Title: Indole

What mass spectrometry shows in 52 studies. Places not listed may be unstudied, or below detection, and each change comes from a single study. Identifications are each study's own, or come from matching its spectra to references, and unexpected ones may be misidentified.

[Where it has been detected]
* feces (Homo sapiens) — 16 studies
* feces (Mus musculus) — 11 studies
* cecal contents (Gallus gallus) — 3 studies
* cecal contents (Mus musculus) — 3 studies
* jejunal contents (Anas platyrhynchos) — 1 study
* rectal contents (Capra hircus) — 1 study
* cultured cells (Escherichia coli) — 1 study
* bud (Lycium barbarum) — 1 study
* duodenal contents (Mus musculus) — 1 study
* jejunal contents (Mus musculus) — 1 study
* ileal contents (Mus musculus) — 1 study
* colon contents (Mus musculus) — 1 study
* brain (Mus musculus) — 1 study
* blood serum (Mus musculus) — 1 study
* intestinal contents (Mus musculus) — 1 study
* liver (Mus musculus) — 1 study
* feces (Panthera tigris altaica) — 1 study
* leaf (Polygonatum kingianum) — 1 study
* cecal content (Rattus norvegicus) — 1 study
* intestinal contents (Rattus norvegicus) — 1 study
* feces (Sus scrofa) — 1 study
* blood serum (Sus scrofa) — 1 study
* salt marsh sediment (microbial community) — 1 study
* compost (microbial community with Agaricus bisporus) — 1 study
* cecal microbiota culture (microbial community with Mus musculus) — 1 study

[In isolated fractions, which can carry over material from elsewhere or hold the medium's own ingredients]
* cell lysate, cell extract (Escherichia coli) — 1 study
* cultured cells, culture medium (Lacticaseibacillus rhamnosus) — 1 study

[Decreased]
* infants vs their mothers, in human feces: 5.8-fold (n=65)

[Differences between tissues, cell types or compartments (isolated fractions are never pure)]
* colonic vs duodenal contents, control mice, in Mus musculus: 8.4-fold higher (n=6)